Title: Shoot lipids of Arabidopsis ire1a ire1b double mutant versus wild type seedlings under tunicamycin

Arabidopsis seedlings were grown for 14 days in vitro on medium containing tunicamycin, which blocks N-linked glycosylation in the endoplasmic reticulum and causes chronic ER stress. IRE1A and IRE1B are the ER stress sensors that drive one arm of the unfolded protein response. Here shoots of a double mutant lacking both were compared with wild-type Col-0 shoots grown on the same drug, using untargeted lipid profiling.

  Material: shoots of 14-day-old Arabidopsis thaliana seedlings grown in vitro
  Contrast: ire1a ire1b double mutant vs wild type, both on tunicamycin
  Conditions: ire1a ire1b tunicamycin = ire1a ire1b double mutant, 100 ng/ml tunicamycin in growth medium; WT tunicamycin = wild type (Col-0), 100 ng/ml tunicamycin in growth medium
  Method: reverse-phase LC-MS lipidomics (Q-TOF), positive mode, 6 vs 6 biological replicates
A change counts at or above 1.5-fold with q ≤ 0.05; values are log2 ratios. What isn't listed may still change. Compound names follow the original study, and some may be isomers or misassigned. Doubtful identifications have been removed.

Of 135 compounds tested, 21 were higher and 1 lower in “ire1a ire1b tunicamycin” than in “WT tunicamycin”.

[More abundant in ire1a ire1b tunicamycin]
TG 18:3_20:1_20:1 or TG 18:2_18:2_22:1: +2.1, 6/6 agree, q=5e-07; TG 18:2_18:2_20:1: +2.0, 6/6 agree, q=5e-08; TG 18:0_18:1_20:1: +1.9, 6/6 agree, q=5e-08; TG 18:1_20:0_20:1: +1.9, 6/6 agree, q=3e-08; TG 18:1_18:1_20:1: +1.9, 6/6 agree, q=5e-08; TG 16:0_18:1_20:0 or TG 18:0_18:0_18:1: +1.9, 6/6 agree, q=5e-07; TG 18:1_18:2_20:1: +1.9, 6/6 agree, q=7e-08; TG 18:1_20:1_22:1: +1.8, 6/6 agree, q=2e-06; TG 18:2_18:3_22:1: +1.8, 6/6 agree, q=2e-05; TG 18:0_18:1_18:1: +1.7, 6/6 agree, q=1e-07; TG 18:1_18:1_22:1 or TG 18:1_20:1_20:1: +1.6, 6/6 agree, q=5e-07; TG 18:2_18:3_20:1: +1.6, 6/6 agree, q=1e-06; TG 18:1_18:2_22:1 or TG 18:2_20:1_20:1: +1.5, 6/6 agree, q=5e-06; TG 18:2_18:3_20:0: +1.1, 5/5 agree, q=8e-06; TG 18:1_18:1_18:1: +1.1, 6/6 agree, q=0.002; TG 18:2_20:1_22:1: +1.1, 6/6 agree, q=0.0006.
TG 18:3_18:3_20:1: +0.9, 6/6 agree, q=0.0005; TG 16:0_18:1_18:1: +0.9, 6/6 agree, q=0.008; TG 16:0_18:1_18:2: +0.8, 6/6 agree, q=0.008; TG 18:1_18:1_18:2: +0.8, 6/6 agree, q=0.02; PG 32:0: +0.6, 6/6 agree, q=0.02.

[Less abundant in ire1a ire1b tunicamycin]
Plastochromanol-8: -1.8, 6/6 agree, q=5e-08.

Almost every lipid that differs is a triacylglycerol, many carrying 20:1 or 22:1 chains, and all of them are higher in the mutant. Very-long-chain monounsaturated acyl groups are typical of Arabidopsis seed storage oil, so the rise may reflect retained seed reserves or stalled seedling development rather than new synthesis. Plastochromanol-8, a plastid prenyl-lipid antioxidant, is lower in the mutant.